Trisaccharide

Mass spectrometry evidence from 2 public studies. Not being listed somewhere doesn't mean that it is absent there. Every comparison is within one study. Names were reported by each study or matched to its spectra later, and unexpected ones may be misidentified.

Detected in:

• leaf (Pisum sativum); 1 study
• grain (Triticum aestivum); 1 study

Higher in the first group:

• 56 days (pod filling) vs 42 days (flowering), uninoculated, in youngest fully developed leaves of pea (Pisum sativum cv. Finale) plants grown under phosphate deficiency: 4.3× (n=6)